Cell-free culture medium in the basolateral channel of a human corneal epithelium-on-a-chip device

The microfluidic device has an upper (apical) and a lower (basolateral) channel separated by a porous PET membrane, on which HCE-T human corneal epithelial cells can form a barrier. In this chamber no cells were seeded, and this sample comes from the lower channel, which was filled with DMEM/F12-based culture medium. Medium was sampled several times over 48 hours after a fresh medium change, and those samples were pooled here.

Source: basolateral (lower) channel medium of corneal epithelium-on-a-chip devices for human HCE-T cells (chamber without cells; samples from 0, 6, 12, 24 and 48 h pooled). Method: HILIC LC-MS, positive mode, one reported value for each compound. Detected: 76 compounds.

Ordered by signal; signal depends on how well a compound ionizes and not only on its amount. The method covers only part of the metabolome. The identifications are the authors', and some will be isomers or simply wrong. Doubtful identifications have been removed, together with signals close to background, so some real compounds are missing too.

Choline; Valine; Pyridoxine; Proline; Nicotinamide; Leucine; Hypoxanthine; Betaine; Isoleucine; Phenylalanine; Methionine; Threonine; Pantothenic acid; Tryptophan; Glutamic acid; Creatine; Penicillin G; Carnitine; Urocanic acid; Serine; CAR 4:0; 4-Hydroxyproline.
CAR 3:0; Glutamine; CAR 5:0; Asparagine; Xanthine; gamma-Glu-Cys; Aspartic acid; CAR 2:0; Methionine sulfoxide; Pro-Hyp; S-Sulfocysteine; Deoxycarnitine; Riboflavin; N-Acetylornithine; Urea; Guanine; Taurine; Pyroglutamic acid; N-Acetylarginine; Dimethylglycine; Thymine; Methionine sulfone.
Kynurenine; CAR 5:0;O2; Cyanocobalamin; 1-Methyladenosine; Kynurenic acid; 7-Methylguanine; Pseudouridine; 2-Aminoadipic acid; N2-Acetyllysine; Adenosine; Inosine; Allantoic acid; CAR 16:0; Allantoin; CAR 18:0; CAR 18:1; CAR 10:0; N-Acetylleucine; N-Acetylglutamine; 1-Methylguanosine; Succinyladenosine; Hippuric acid.
N2,N2-Dimethylguanosine; Cystine; Uracil; N-Acetylserine; CAR 8:1; Xanthosine; 1-Methylnicotinamide; Uric acid; 3-Ureidopropionic acid; Glutathione.

The leading compounds are medium components: choline, valine, pyridoxine, proline, nicotinamide, leucine and hypoxanthine, followed by other amino acids and B vitamins such as pantothenic acid, riboflavin and cyanocobalamin. Short-chain carnitines, creatine and hippuric acid are consistent with a serum supplement, and penicillin G is consistent with an antibiotic supplement. Without cells, the list reflects the medium formulation only.